1,2,3,4-Tetrahydro-beta-carboline-3-carboxylic acid

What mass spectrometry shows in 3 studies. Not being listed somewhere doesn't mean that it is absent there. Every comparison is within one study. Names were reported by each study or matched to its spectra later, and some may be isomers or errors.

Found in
- feces (Homo sapiens) | 2 studies

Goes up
- culture supernatants of vaginal bacteria | co-culture with Lactobacillus crispatus vs Gardnerella vaginalis alone | 1.7-fold (n=3)

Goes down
- culture supernatants of vaginal bacteria | co-culture with Prevotella bivia vs Gardnerella vaginalis alone | 3.8-fold (n=3)